## 4-Hydroxymandelic acid

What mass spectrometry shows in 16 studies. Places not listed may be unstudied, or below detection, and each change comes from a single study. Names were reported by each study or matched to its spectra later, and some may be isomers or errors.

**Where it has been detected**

• urine (Homo sapiens)	7 studies
• blood serum (Homo sapiens)	1 study
• colostrum (Homo sapiens)	1 study
• feces (Homo sapiens)	1 study
• feces (Mus musculus)	1 study
• cecal contents (Mus musculus)	1 study
• urine (Mus musculus)	1 study
• feces (Rattus norvegicus)	1 study
• urine (Rattus norvegicus)	1 study

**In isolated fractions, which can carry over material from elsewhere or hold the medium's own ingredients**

• urine, extracellular vesicles (Homo sapiens)	1 study

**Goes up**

• inflammatory bowel disease vs healthy controls [human feces]: 20-fold (n=43)